**Metabolites in longissimus dorsi muscle of Tibetan sheep grazed on non-saline pasture (HILIC, negative ion mode)**

Tibetan sheep (Ovis aries) grazed natural mixed forage from a non-saline area of the Qinghai plateau. At slaughter, longissimus dorsi muscle was taken between the 9th and 11th ribs and frozen. Polar and lipid metabolites were then surveyed by untargeted hydrophilic-interaction LC-MS in negative ion mode. The study served as the comparison for animals grazing saline-alkali pasture, whose forage differs in protein, fibre and flavonoid content.

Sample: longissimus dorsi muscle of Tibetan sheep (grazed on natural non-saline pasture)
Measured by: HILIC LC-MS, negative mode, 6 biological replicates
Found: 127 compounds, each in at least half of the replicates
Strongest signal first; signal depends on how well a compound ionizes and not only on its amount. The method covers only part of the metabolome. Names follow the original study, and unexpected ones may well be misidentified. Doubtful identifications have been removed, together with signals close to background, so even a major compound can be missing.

| rank | compound |
| --- | --- |
| 1 | Stearic acid |
| 2 | Palmitic acid |
| 3 | Oleic acid |
| 4 | Citric acid |
| 5 | Malic acid |
| 6 | Glycerophosphoethanolamine |
| 7 | Linoleic acid |
| 8 | Pseudouridine |
| 9 | myo-Inositol |
| 10 | Adenine |
| 11 | Glycerol 3-phosphate |
| 12 | Isoleucine |
| 13 | 3-Methylhistidine |
| 14 | Cholesterol sulfate |
| 15 | Arachidonic acid |
| 16 | LPE 18:0 |
| 17 | gamma-Linolenic acid |
| 18 | Myristic acid |
| 19 | Palmitoleic acid |
| 20 | Pyruvic acid |
| 21 | PG 16:0_18:1 |
| 22 | Pantothenic acid |
| 23 | Glutathione |
| 24 | 2-Phosphoglyceric acid |
| 25 | ADP |
| 26 | Glutathione disulfide |
| 27 | Heptadecanoic acid |
| 28 | Lauric acid |
| 29 | Phenylalanine |
| 30 | UMP |
| 31 | SM 34:1;O2 |
| 32 | Arachidic acid |
| 33 | Pentadecanoic acid |
| 34 | Ribulose 5-phosphate |
| 35 | Fructose |
| 36 | LPE 18:1 |
| 37 | Val-Ile |
| 38 | Allantoin |
| 39 | PE 18:0_18:2 |
| 40 | FA 20:3 |
| 41 | PE P-18:0/22:6 |
| 42 | 2-Hydroxyglutaric acid |
| 43 | PG 16:0_18:2 |
| 44 | Fructose 1,6-bisphosphate |
| 45 | Thymine |
| 46 | Glutamic acid |
| 47 | Hippuric acid |
| 48 | Ala-Tyr |
| 49 | Hydroxyisocaproic acid |
| 50 | S-Lactoylglutathione |
| 51 | Leu-Asn |
| 52 | LPC O-16:0 |
| 53 | UDP-N-acetylglucosamine |
| 54 | Uracil |
| 55 | Capric acid |
| 56 | Leu-Phe |
| 57 | Cer 18:1;O2/16:0 |
| 58 | Citrulline |
| 59 | Val-Asp |
| 60 | Methylmalonic acid |
| 61 | Gluconic acid |
| 62 | LPE 18:2 |
| 63 | GMP |
| 64 | Leu-Glu |
| 65 | Val-Glu |
| 66 | Methionine |
| 67 | Val-Phe |
| 68 | FA 20:1 |
| 69 | Ophthalmic acid |
| 70 | Phosphoenolpyruvic acid |
| 71 | ATP |
| 72 | Tryptophan |
| 73 | Caprylic acid |
| 74 | Leu-Gln |
| 75 | N-Acetylneuraminic acid |
| 76 | Threonine |
| 77 | N-Acetylglucosamine 6-phosphate |
| 78 | CDP-ethanolamine |
| 79 | Indoxyl sulfate |
| 80 | ADP-ribose |
| 81 | N-Acetylaspartic acid |
| 82 | CMP |
| 83 | Ser-Phe |
| 84 | PS 18:0_22:6 |
| 85 | Thr-Phe |
| 86 | SM 32:1;O2 |
| 87 | Aspartic acid |
| 88 | 2-Hydroxy-3-methylbutyric acid |
| 89 | Glucosamine 6-phosphate |
| 90 | SM 34:2;O2 |
| 91 | Ribose |
| 92 | PS 40:5 |
| 93 | PE 16:0_18:1 |
| 94 | NAD+ |
| 95 | UTP |
| 96 | PA 16:0_18:1 |
| 97 | CDP-choline |
| 98 | PI 38:6 |
| 99 | UDP-glucose |
| 100 | Deoxyinosine |
| 101 | gamma-Glu-Glu |
| 102 | PI 36:4 |
| 103 | 6-Phosphogluconic acid |
| 104 | N-Acetylalanine |
| 105 | PS 18:0_20:4 |
| 106 | PI 40:6 |
| 107 | Phe-Ala |
| 108 | UDP |
| 109 | gamma-Glu-Met |
| 110 | Gln-His |
| 111 | Val-His |
| 112 | Ala-Ala |
| 113 | LPA 18:1 |
| 114 | Thr-Thr |
| 115 | Gly-His |
| 116 | PI 34:2 |
| 117 | Leu-Pro |
| 118 | gamma-Glu-Val |
| 119 | Gln-Glu |
| 120 | Urocanic acid |
| 121 | Gly-Asp |
| 122 | 3-Hydroxybutyric acid |
| 123 | 5-Methyluridine |
| 124 | 1-Methylguanosine |
| 125 | Val-Asn |
| 126 | LPC 18:2 |
| 127 | cAMP |

Free long-chain fatty acids such as stearic, palmitic and oleic acid lead the list, together with the citric acid cycle intermediates citrate and malate. Free fatty acids ionise readily in negative mode, so their ranking reflects signal and not necessarily amount. 3-Methylhistidine, which is released from methylated actin and myosin, fits skeletal muscle.